## 3-(3-Hydroxyphenyl)-3-hydroxypropanoic acid

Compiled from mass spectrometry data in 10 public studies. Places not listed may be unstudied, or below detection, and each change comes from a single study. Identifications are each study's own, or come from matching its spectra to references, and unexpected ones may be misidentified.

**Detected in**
* feces (Homo sapiens): 3 studies
* feces (Mus musculus): 3 studies
* blood plasma (Homo sapiens): 2 studies
* urine (Homo sapiens): 1 study
* colon contents (Mus musculus): 1 study
* feces (Mus musculus with Limosilactobacillus fermentum): 1 study

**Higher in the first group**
* feces of male BALB/c mice; paeonol 50 mg/kg vs vehicle, both with 3% DSS colitis: 2.3x (n=7)